# Metabolites annotated in human calcified aortic valve leaflets (HILIC LC-MS, positive ion mode)

Surgically explanted aortic valve leaflets came from patients with calcific aortic valve stenosis of mild to severe grade. After cryo-milling, polar and lipid metabolites were extracted with a cold methanol, acetonitrile and water mixture and separated by hydrophilic interaction chromatography before ion mobility time-of-flight mass spectrometry. In this disease the valve cusps stiffen through fibrosis, lipid deposition and calcification.

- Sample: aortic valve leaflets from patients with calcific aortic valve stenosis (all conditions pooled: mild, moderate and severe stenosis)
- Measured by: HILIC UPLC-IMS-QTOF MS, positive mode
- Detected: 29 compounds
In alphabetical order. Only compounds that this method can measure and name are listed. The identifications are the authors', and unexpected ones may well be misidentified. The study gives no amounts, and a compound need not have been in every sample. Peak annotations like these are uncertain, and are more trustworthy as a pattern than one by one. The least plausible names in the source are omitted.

- 4-Hydroxyproline
- CAR 12:0
- CAR 14:0
- CAR 14:1
- CAR 16:0
- CAR 16:1
- CAR 18:0
- Hypoxanthine
- Inosine
- LPC 14:0
- LPC 15:0
- LPC 16:0
- LPC 16:1
- LPC 17:0
- LPC 18:0
- LPC 18:1
- LPC 18:2
- LPC 20:4
- LPC 22:6
- LPC O-18:0
- LPC O-18:1
- LPE 16:0
- LPE 18:1
- Nicotinamide
- PC 16:0_18:1
- PC 16:0_20:4
- PC 18:0_18:2
- PC 18:0_20:4
- PC 18:0_22:6

Acylcarnitines from 12 to 18 carbons, which carry fatty acids into mitochondria, are annotated together with many lysophosphatidylcholines and several diacyl phosphatidylcholines, some carrying arachidonic or docosahexaenoic acid. 4-Hydroxyproline, a residue characteristic of collagen, fits a connective tissue such as the valve. Annotations rest on accurate mass and predicted fragmentation, so they are tentative.